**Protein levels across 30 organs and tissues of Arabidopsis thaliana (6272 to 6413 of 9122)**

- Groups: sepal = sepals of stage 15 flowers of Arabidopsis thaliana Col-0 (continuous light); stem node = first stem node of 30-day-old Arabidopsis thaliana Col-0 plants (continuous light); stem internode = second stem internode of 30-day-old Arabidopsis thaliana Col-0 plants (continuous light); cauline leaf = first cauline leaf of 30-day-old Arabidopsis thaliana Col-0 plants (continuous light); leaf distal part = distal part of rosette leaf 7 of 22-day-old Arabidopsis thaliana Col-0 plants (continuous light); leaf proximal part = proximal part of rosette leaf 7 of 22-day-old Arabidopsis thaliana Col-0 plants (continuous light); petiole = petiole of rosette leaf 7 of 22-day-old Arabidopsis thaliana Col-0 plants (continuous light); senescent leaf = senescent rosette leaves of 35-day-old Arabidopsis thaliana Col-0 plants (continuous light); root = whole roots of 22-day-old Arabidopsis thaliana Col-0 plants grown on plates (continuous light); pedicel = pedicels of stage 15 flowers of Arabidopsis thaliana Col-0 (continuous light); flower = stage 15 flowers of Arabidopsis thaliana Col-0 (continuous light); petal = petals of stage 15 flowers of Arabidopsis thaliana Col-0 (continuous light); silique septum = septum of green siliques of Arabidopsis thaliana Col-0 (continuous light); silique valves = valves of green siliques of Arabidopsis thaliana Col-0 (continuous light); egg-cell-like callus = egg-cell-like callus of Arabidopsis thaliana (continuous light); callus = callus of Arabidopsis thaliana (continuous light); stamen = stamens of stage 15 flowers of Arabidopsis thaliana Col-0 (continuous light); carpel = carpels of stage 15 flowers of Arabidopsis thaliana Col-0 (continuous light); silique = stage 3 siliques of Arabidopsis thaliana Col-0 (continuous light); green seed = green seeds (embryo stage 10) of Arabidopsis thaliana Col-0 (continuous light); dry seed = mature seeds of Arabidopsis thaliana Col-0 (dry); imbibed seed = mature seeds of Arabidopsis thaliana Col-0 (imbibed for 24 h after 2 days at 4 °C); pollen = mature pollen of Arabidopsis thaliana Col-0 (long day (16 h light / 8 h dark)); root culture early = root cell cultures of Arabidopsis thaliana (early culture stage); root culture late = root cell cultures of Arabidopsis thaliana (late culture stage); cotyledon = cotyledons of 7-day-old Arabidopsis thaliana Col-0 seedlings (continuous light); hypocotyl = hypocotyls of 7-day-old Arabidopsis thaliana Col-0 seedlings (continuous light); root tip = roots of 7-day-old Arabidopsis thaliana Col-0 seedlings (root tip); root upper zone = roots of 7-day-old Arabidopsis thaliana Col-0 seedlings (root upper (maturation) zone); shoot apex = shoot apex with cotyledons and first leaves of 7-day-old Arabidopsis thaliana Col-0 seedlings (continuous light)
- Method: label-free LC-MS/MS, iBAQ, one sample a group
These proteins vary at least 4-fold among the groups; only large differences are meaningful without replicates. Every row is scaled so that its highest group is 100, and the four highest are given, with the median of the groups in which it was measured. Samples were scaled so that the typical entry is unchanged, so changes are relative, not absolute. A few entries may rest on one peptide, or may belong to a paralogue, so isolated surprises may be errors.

symbol,name,levels
At3g22560,Acyl-CoA N-acyltransferases (NAT) superfamily protein,"silique septum (100), silique valves (78), imbibed seed (57), stem node (54), median of 26 (4)"
TRM9,tRNA (carboxymethyluridine(34)-5-O)-methyltransferase,"root culture late (100), root culture early (99), hypocotyl (66), cotyledon (60), median of 30 (44)"
At4g08550,Electron carrier/ protein disulfide oxidoreductase,"pollen (100), stamen (10), flower (2), petal (1), median of 24 (<1)"
PPAN,Peter Pan-like protein,"root culture early (100), dry seed (59), root culture late (44), root tip (44), median of 30 (6)"
At2g20470,non-specific serine/threonine protein kinase,"pollen (100), stamen (15), flower (3), petal (2), median of 17 (<1)"
PCMP-A2,"Pentatricopeptide repeat-containing protein At4g18520, chloroplastic","cauline leaf (100), shoot apex (47), leaf proximal part (32), leaf distal part (29), median of 29 (2)"
RH26,DEAD-box ATP-dependent RNA helicase 26,"shoot apex (100), root culture early (100), cotyledon (51), egg-cell-like callus (41), median of 30 (11)"
At4g21895,AT hook motif-containing protein,"pollen (100), stamen (10), flower (1), petal (<1), median of 8 (<1)"
At1g10865,Cytochrome C oxidase assembly factor,"pollen (100), petiole (31), silique septum (26), stamen (22), median of 27 (12)"
At4g28397,Uncharacterized protein,"stamen (100), pollen (96), imbibed seed (<1)"
CDC5,Cell division cycle 5-like protein,"egg-cell-like callus (100), silique (93), carpel (90), root culture late (87), median of 30 (39)"
At4g09520,Uncharacterized protein AT4g09520,"egg-cell-like callus (100), imbibed seed (98), pollen (76), green seed (71), median of 30 (31)"
At1g12380,DUF7963 domain-containing protein,"carpel (100), silique (96), flower (56), stem internode (56), median of 30 (12)"
PLA2-BETA,Phospholipase A2-beta,"pollen (100), carpel (15), pedicel (13), stamen (11), median of 19 (5)"
DEGP7,Protease Do-like 7,"root tip (100), root upper zone (80), pollen (78), stamen (72), median of 30 (56)"
At5g10050,3-oxoacyl-[acyl-carrier-protein] reductase,"green seed (100), cauline leaf (61), root culture late (59), pollen (57), median of 30 (35)"
At3g51350,Eukaryotic aspartyl protease family protein,"root upper zone (100), root (69), root tip (29), pollen (18), median of 26 (<1)"
UBC6,Ubiquitin-conjugating enzyme E2 6,"sepal (100), stamen (73), cotyledon (67), petal (61), median of 29 (22)"
YLS8,Thioredoxin-like protein YLS8,"egg-cell-like callus (100), imbibed seed (64), dry seed (54), root culture late (46), median of 30 (18)"
At1g71750,Hypoxanthine phosphoribosyltransferase,"root culture early (100), root culture late (75), callus (58), egg-cell-like callus (41), median of 30 (20)"
At5g19100,Eukaryotic aspartyl protease family protein,"callus (100), leaf proximal part (50), hypocotyl (26), petiole (21), median of 28 (2)"
DAD1,Dolichyl-diphosphooligosaccharide--protein glycosyltransferase subunit DAD1,"pollen (100), sepal (90), callus (78), imbibed seed (64), median of 30 (34)"
NOI4,Protein NOI4,"dry seed (100), stem internode (63), green seed (58), silique septum (58), median of 30 (19)"
At1g60760,F8A5.27 protein,"pollen (100), stamen (14), petal (<1)"
At5g30495,Fcf2 pre-rRNA processing protein,"root culture early (100), root culture late (67), root upper zone (47), egg-cell-like callus (41), median of 29 (6)"
CSI2,Protein CELLULOSE SYNTHASE INTERACTIVE 2,"pollen (100), stamen (10), silique (3), shoot apex (2), median of 28 (<1)"
At4g31130,(thale cress) hypothetical protein,"pollen (100), stamen (43), sepal (34), silique valves (31), median of 28 (13)"
MCM7,DNA replication licensing factor MCM7,"egg-cell-like callus (100), root culture early (76), root culture late (59), carpel (50), median of 30 (7)"
At3g20100,Uncharacterized protein,"sepal (100), hypocotyl (88), stem internode (84), silique septum (72), median of 30 (27)"
LCR15,Defensin-like protein 140,"pollen (100), stamen (5), flower (<1)"
CYP21-3,"Peptidyl-prolyl cis-trans isomerase CYP21-3, mitochondrial","pollen (100), stem internode (38), silique (28), pedicel (27), median of 29 (13)"
At4g20930,"Probable 3-hydroxyisobutyrate dehydrogenase, mitochondrial","silique septum (100), silique valves (94), senescent leaf (68), petal (62), median of 30 (25)"
At4g00750,Probable methyltransferase PMT15,"cotyledon (100), silique (75), cauline leaf (50), leaf proximal part (33), median of 30 (8)"
FTIP3,FT-interacting protein 3,"imbibed seed (100), dry seed (70), egg-cell-like callus (63), silique valves (58), median of 30 (19)"
DPL1,Sphingosine-1-phosphate lyase,"senescent leaf (100), green seed (99), silique septum (65), silique valves (55), median of 30 (19)"
At1g11240,Ribosomal RNA-processing protein 17,"root culture early (100), root culture late (56), callus (38), silique (33), median of 24 (9)"
CEL2,Endoglucanase 1,"pollen (100), carpel (74), flower (52), stamen (37), median of 21 (3)"
GSTU4,Glutathione S-transferase U4,"imbibed seed (100), dry seed (94), senescent leaf (52), callus (24), median of 25 (3)"
TIM14-2,Mitochondrial import inner membrane translocase subunit TIM14-2,"root culture early (100), callus (52), egg-cell-like callus (24), carpel (21), median of 25 (8)"
At1g10580,Pre-mRNA-processing factor 17,"callus (100), silique (96), root culture early (95), egg-cell-like callus (79), median of 30 (34)"
At3g62370,AT3G62370 protein,"green seed (100), dry seed (89), senescent leaf (81), imbibed seed (73), median of 30 (34)"
At2g38610,KH domain-containing protein At2g38610,"silique valves (100), silique septum (83), senescent leaf (53), petiole (53), median of 30 (27)"
SK2,"Shikimate kinase 2, chloroplastic","dry seed (100), shoot apex (41), cotyledon (37), petiole (30), median of 30 (8)"
At5g24810,ABC1 family protein,"pollen (100), sepal (54), green seed (45), silique valves (44), median of 30 (14)"
CMT3,DNA (cytosine-5)-methyltransferase CMT3,"root culture early (100), egg-cell-like callus (33), carpel (29), silique (25), median of 29 (<1)"
EMB514,Protein EMBRYO DEFECTIVE 514,"root culture early (100), carpel (48), root culture late (40), root tip (30), median of 29 (8)"
At1g06640,1-aminocyclopropane-1-carboxylate oxidase homolog 2,"root (100), root upper zone (71), root tip (58), petiole (54), median of 28 (13)"
At5g53800,Uncharacterized protein,"root culture early (100), root culture late (95), callus (57), imbibed seed (28), median of 30 (14)"
At5g12190,Splicing factor 3B subunit 6-like protein,"dry seed (100), imbibed seed (55), root culture late (38), leaf distal part (32), median of 30 (19)"
DEGP14,Putative protease Do-like 14,"pollen (100), root culture early (56), egg-cell-like callus (52), root culture late (41), median of 30 (6)"
At1g07830,Large ribosomal subunit protein uL29m,"root culture early (100), root tip (84), root upper zone (74), callus (71), median of 29 (20)"
RABH1D,Ras-related protein RABH1d,"pollen (100), stamen (25), dry seed (14), flower (3), median of 14 (1)"
At5g58100,Transmembrane protein,"dry seed (100), imbibed seed (89), green seed (81), shoot apex (57), median of 30 (39)"
At1g78260,RNA-binding (RRM/RBD/RNP motifs) family protein,"root tip (100), stem internode (99), root upper zone (87), stem node (82), median of 29 (21)"
AT5G51400,,"silique valves (100), stem node (87), root (85), root tip (85), median of 30 (55)"
KCS11,3-ketoacyl-CoA synthase 11,"green seed (100), pollen (41), root tip (28), shoot apex (23), median of 30 (10)"
AT3G49800,,"pollen (100), dry seed (43), root tip (39), senescent leaf (33), median of 30 (18)"
RRP41,Exosome complex component RRP41 homolog,"root culture early (100), root upper zone (89), egg-cell-like callus (89), callus (67), median of 30 (13)"
At1g16860,Uncharacterized membrane protein At1g16860,"stem node (100), stem internode (88), silique valves (67), dry seed (62), median of 30 (41)"
CPN60A2,"Chaperonin 60 subunit alpha 2, chloroplastic","root (100), root culture early (22), root culture late (22), cotyledon (21), median of 30 (7)"
ABCC8,ABC transporter C family member 8,"silique valves (100), sepal (45), silique septum (30), hypocotyl (27), median of 30 (8)"
SUN2,SUN domain-containing protein 2,"callus (100), pollen (98), root culture late (92), egg-cell-like callus (65), median of 30 (31)"
ALIS5,ALA-interacting subunit 5,"pollen (100), stamen (4), root (1), imbibed seed (<1), median of 12 (<1)"
RH39,DEAD-box ATP-dependent RNA helicase 39,"shoot apex (100), cotyledon (86), leaf distal part (45), root culture early (36), median of 29 (16)"
PCMP-H66,"Pentatricopeptide repeat-containing protein At2g15690, mitochondrial","egg-cell-like callus (100), callus (65), root culture early (57), carpel (47), median of 30 (19)"
LCKB2,"Sphingoid long-chain bases kinase 2, mitochondrial","cauline leaf (100), silique valves (77), leaf proximal part (53), senescent leaf (50), median of 30 (21)"
IRX15,Protein IRREGULAR XYLEM 15,"stem internode (100), stem node (59), leaf proximal part (8), root (7), median of 24 (1)"
At1g76470,NAD(P)-binding Rossmann-fold superfamily protein,"green seed (100), imbibed seed (50), root culture early (26), dry seed (23), median of 29 (2)"
At3g19550,Glutamate racemase,"silique septum (100), silique valves (63), senescent leaf (28), stem node (12), median of 19 (6)"
At3g20920,Translocation protein SEC62,"root culture early (100), pollen (97), root culture late (78), green seed (68), median of 30 (23)"
TOM20-4,Mitochondrial import receptor subunit TOM20-4,"root culture late (100), root culture early (84), dry seed (73), imbibed seed (51), median of 30 (19)"
AT5G17910,,"pollen (100), silique valves (26), stamen (25), stem node (24), median of 30 (10)"
At5g44860,(thale cress) hypothetical protein,"pollen (100), green seed (46), silique valves (28), imbibed seed (27), median of 29 (10)"
GXM1,Glucuronoxylan 4-O-methyltransferase 1,"stem node (100), stem internode (100), silique septum (42), silique valves (21), median of 23 (<1)"
At4g27435,At4g27438,"stem internode (100), stem node (89), silique valves (22), silique septum (13), median of 16 (1)"
MAP70.1,Microtubule-associated protein 70-1,"carpel (100), green seed (91), pedicel (87), silique (87), median of 30 (54)"
RLK,,"leaf distal part (100), cauline leaf (21), pollen (14), pedicel (12), median of 27 (1)"
U2AF35B,Splicing factor U2af small subunit B,"root culture early (100), carpel (84), root culture late (79), callus (68), median of 30 (36)"
At4g27480,Uncharacterized protein,"pollen (100), stamen (13), petal (3), petiole (2), median of 25 (<1)"
RGTA1,Geranylgeranyl transferase type-2 subunit alpha 1,"pollen (100), root upper zone (78), egg-cell-like callus (78), root culture early (77), median of 30 (43)"
ABCB2,ABC transporter B family member 2,"cauline leaf (100), petal (89), silique (64), cotyledon (55), median of 30 (23)"
At4g17480,Alpha/beta-Hydrolases superfamily protein,"silique (100), green seed (66), senescent leaf (60), carpel (52), median of 27 (6)"
HINT4,Bifunctional adenosine 5'-phosphosulfate phosphorylase/adenylylsulfatase HINT4,"pollen (100), silique septum (46), egg-cell-like callus (46), pedicel (41), median of 30 (14)"
CLPB4,"Chaperone protein ClpB4, mitochondrial","dry seed (100), egg-cell-like callus (86), imbibed seed (74), root culture early (71), median of 30 (6)"
LCB2a,Long chain base biosynthesis protein 2a,"pollen (100), hypocotyl (49), stamen (33), root upper zone (30), median of 30 (18)"
At4g26620,Sucrase-like protein,"egg-cell-like callus (100), callus (86), senescent leaf (76), stem node (70), median of 30 (52)"
AT2G40316,,"imbibed seed (100), silique valves (94), pollen (87), silique septum (85), median of 30 (42)"
APR1,"5'-adenylylsulfate reductase 1, chloroplastic","silique septum (100), cauline leaf (77), hypocotyl (74), leaf distal part (59), median of 28 (8)"
EHD2,EH domain-containing protein 2,"root culture early (100), root culture late (23), cauline leaf (18), callus (17), median of 30 (4)"
At4g17550,Putative glycerol-3-phosphate transporter 4,"pollen (100), stamen (22), senescent leaf (7), flower (6), median of 28 (2)"
PAP18,Purple acid phosphatase 18,"egg-cell-like callus (100), green seed (89), root culture late (81), sepal (69), median of 30 (32)"
AT1G72460,,"pollen (100), stamen (15), flower (3), petal (2), median of 25 (<1)"
At2g15240,At2g15240/F15A23.2,"pollen (100), green seed (30), dry seed (24), root tip (24), median of 30 (13)"
KIN14J,Kinesin-like protein KIN-14J,"root culture early (100), pollen (94), root culture late (42), carpel (27), median of 30 (10)"
KCS12,3-ketoacyl-CoA synthase 12,"stamen (100), petal (69), leaf proximal part (27), leaf distal part (24), median of 29 (4)"
LARP6A,La-related protein 6A,"senescent leaf (100), root upper zone (54), root culture early (52), root tip (39), median of 30 (30)"
ABCG35,ABC transporter G family member 35,"root tip (100), root (45), root upper zone (43), root culture late (18), median of 30 (2)"
SULTR3;1,Sulfate transporter 3.1,"sepal (100), pedicel (39), pollen (34), cauline leaf (30), median of 28 (8)"
At5g18200,ADP-glucose phosphorylase,"root culture late (100), root culture early (89), pollen (73), senescent leaf (64), median of 30 (38)"
EPSIN3,Clathrin interactor EPSIN 3,"pollen (100), root tip (23), senescent leaf (23), stem node (23), median of 30 (12)"
RPS12,Small ribosomal subunit protein uS12m,"root culture early (100), carpel (71), egg-cell-like callus (69), root upper zone (55), median of 25 (18)"
SEH1,Protein SEH1,"root culture early (100), egg-cell-like callus (74), callus (69), root culture late (69), median of 30 (28)"
At3g01800,"Ribosome-recycling factor, chloroplastic","egg-cell-like callus (100), root culture early (81), carpel (69), root culture late (69), median of 30 (33)"
At3g44150,Expp1 protein,"cotyledon (100), shoot apex (80), leaf distal part (68), cauline leaf (54), median of 30 (25)"
HLP,Large ribosomal subunit protein uL14mz,"root culture early (100), root upper zone (91), callus (80), root tip (74), median of 30 (18)"
At1g70650,Uncharacterized protein,"leaf distal part (100), cotyledon (92), root culture late (86), stem internode (85), median of 30 (65)"
NUP205,Nuclear pore complex protein NUP205,"root culture early (100), carpel (42), root culture late (42), egg-cell-like callus (41), median of 30 (26)"
GRI,Protein GRIM REAPER,"carpel (100), silique septum (60), flower (40), silique (23), median of 5 (40)"
At5g17590,Membrane lipoprotein,"pollen (100), stamen (3), flower (<1), petal (<1), median of 9 (<1)"
At5g50380,Exocyst subunit Exo70 family protein,"senescent leaf (100), stem node (48), egg-cell-like callus (42), root (30), median of 30 (18)"
BT1,"Adenine nucleotide transporter BT1, chloroplastic/mitochondrial","root culture early (100), root culture late (87), egg-cell-like callus (72), root upper zone (64), median of 30 (28)"
CYP76C2,Cytochrome P450 76C2,"silique valves (100), senescent leaf (48), silique septum (32), petal (21), median of 25 (1)"
TBL18,Protein trichome birefringence-like 18,"pollen (100), stamen (25), petal (18), flower (10), median of 30 (6)"
XPT,"Xylulose 5-phosphate/phosphate translocator, chloroplastic","leaf proximal part (100), hypocotyl (37), root upper zone (37), shoot apex (29), median of 30 (15)"
At2g46630,Putative extensin,"stem node (100), silique septum (51), silique valves (38), root (35), median of 27 (6)"
SHL,Chromatin remodeling protein SHL,"callus (100), senescent leaf (97), silique valves (84), silique septum (76), median of 30 (33)"
PFK6,ATP-dependent 6-phosphofructokinase 6,"egg-cell-like callus (100), root culture early (63), callus (63), root culture late (53), median of 30 (29)"
LCR38,Defensin-like protein 164,"silique (100), silique septum (8), carpel (4), root (<1)"
At4g00300,Malectin-like domain-containing protein,"pollen (100), stamen (15), leaf distal part (10), petiole (10), median of 30 (3)"
At3g05180,GDSL esterase/lipase At3g05180,"stamen (100), sepal (69), pollen (64), cauline leaf (55), median of 29 (29)"
MPP10,M phase phosphoprotein 10,"root culture early (100), root upper zone (94), root culture late (52), egg-cell-like callus (37), median of 29 (10)"
DUF1,DUF724 domain-containing protein 1,"root culture early (100), hypocotyl (45), green seed (37), imbibed seed (37), median of 29 (9)"
GAT1,"Thioredoxin M3, chloroplastic","stem internode (100), senescent leaf (88), stem node (84), leaf proximal part (69), median of 30 (38)"
THY-1,Bifunctional dihydrofolate reductase-thymidylate synthase 1,"root culture early (100), root culture late (88), root upper zone (77), egg-cell-like callus (76), median of 30 (35)"
SRK2B,Serine/threonine-protein kinase SRK2B,"dry seed (100), imbibed seed (97), senescent leaf (33), shoot apex (31), median of 30 (13)"
At1g23660,DUF220 domain-containing protein,"pollen (100), stamen (11), stem internode (7), cauline leaf (3), median of 16 (<1)"
ELF9,,"root culture late (100), root culture early (97), egg-cell-like callus (77), callus (51), median of 30 (18)"
At3g62810,(thale cress) hypothetical protein,"root tip (100), root culture early (93), root upper zone (76), callus (51), median of 30 (21)"
ECA3,"Calcium-transporting ATPase 3, endoplasmic reticulum-type","pollen (100), stamen (36), root tip (32), root upper zone (25), median of 30 (16)"
At1g04380,1-aminocyclopropane-1-carboxylate oxidase homolog 7,"green seed (100), imbibed seed (16), dry seed (12), silique (9), median of 20 (<1)"
ABCG11,ABC transporter G family member 11,"cotyledon (100), petal (80), silique (78), hypocotyl (74), median of 30 (45)"
APX5,"L-ascorbate peroxidase 5, peroxisomal","silique septum (100), stem node (62), stem internode (55), silique valves (30), median of 27 (10)"
At5g20050,Probable receptor-like protein kinase At5g20050,"sepal (100), silique valves (65), hypocotyl (58), pollen (41), median of 26 (2)"
URH1,Uridine nucleosidase 1,"root culture late (100), root tip (87), root upper zone (79), stamen (78), median of 30 (46)"
At4g15790,Uncharacterized protein,"silique (100), carpel (79), pedicel (59), stem internode (45), median of 30 (11)"
LACS3,Long chain acyl-CoA synthetase 3,"stem internode (100), silique valves (94), stem node (74), petiole (64), median of 30 (12)"
At1g01210,DNA-directed RNA polymerase subunit,"dry seed (100), silique valves (53), sepal (52), shoot apex (36), median of 23 (19)"
FEY,Dehydrogenase/reductase SDR family member FEY,"green seed (100), carpel (42), petal (42), shoot apex (41), median of 30 (24)"
At1g80930,At1g80930/F23A5_23,"root culture late (100), callus (97), root culture early (96), imbibed seed (78), median of 30 (41)"
BUB3.1,Mitotic checkpoint protein BUB3.1,"root culture early (100), dry seed (65), callus (61), egg-cell-like callus (55), median of 30 (31)"
ATHB-14,Homeobox-leucine zipper protein ATHB-14,"pollen (100), root culture early (38), root culture late (29), egg-cell-like callus (22), median of 28 (2)"
At3g53490,Uncharacterized protein At3g53490,"callus (100), root upper zone (26), pollen (26), root (18), median of 16 (2)"